# PE O-38:6

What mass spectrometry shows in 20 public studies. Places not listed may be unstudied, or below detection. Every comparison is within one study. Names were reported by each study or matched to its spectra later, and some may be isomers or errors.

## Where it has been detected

- blood serum (Homo sapiens); 4 studies
- CHO-K1 cells (Cricetulus griseus); 1 study
- neuroblastoma PDX-derived organoid cells (Homo sapiens); 1 study
- urine (Homo sapiens); 1 study
- blood plasma (Homo sapiens); 1 study
- esophageal squamous cell carcinoma cells (Homo sapiens); 1 study
- brain organoids (Homo sapiens); 1 study
- hepatopancreas (Macrobrachium rosenbergii); 1 study
- heart (Mus musculus); 1 study
- inner ear (Mus musculus); 1 study
- brown adipose tissue (Mus musculus); 1 study
- cerebral cortex (Mus musculus); 1 study
- colon contents (Mus musculus); 1 study
- colon contents (Mus musculus with Trichinella spiralis); 1 study
- alveolar macrophages (Mus musculus); 1 study
- liver (Mus musculus); 1 study
- ovary (Mytilus edulis); 1 study
- testis (Mytilus edulis); 1 study
- skeletal muscle satellite cells (Ovis aries); 1 study